# Targeted cationic fecal metabolites in human infants compared with their mothers

Stool from infants aged up to 12 months and from their mothers was freeze-dried and analysed by multisegment-injection capillary electrophoresis–mass spectrometry in positive ion mode, using a targeted panel of amino acids and microbial amines. Infant gut communities are immature and low in diversity, and infants feed on milk, so age and diet are confounded here.

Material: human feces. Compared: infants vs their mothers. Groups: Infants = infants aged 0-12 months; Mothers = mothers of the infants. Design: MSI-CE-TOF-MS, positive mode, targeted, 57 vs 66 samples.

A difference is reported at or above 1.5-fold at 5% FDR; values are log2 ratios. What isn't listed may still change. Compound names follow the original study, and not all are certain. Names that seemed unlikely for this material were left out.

Of 8 compounds tested, 8 were higher and none lower in “Infants” than in “Mothers”.

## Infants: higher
name,log2_fold_change,q
Cadaverine,+4.2,1e-19
Putrescine,+3.9,2e-21
GABA,+2.7,4e-13
Choline,+2.6,1e-16
Histidine,+2.3,1e-16
Glycine,+1.4,3e-09
Tryptophan,+1.0,2e-06
Aspartic acid,+1.0,4e-07

Infant stool has higher levels of free amino acids and, most strongly, of the bacterial polyamines cadaverine and putrescine, along with GABA and choline. A milk diet and a less mature microbiota that consumes fewer amino acids could both contribute. Levels vary widely among infants.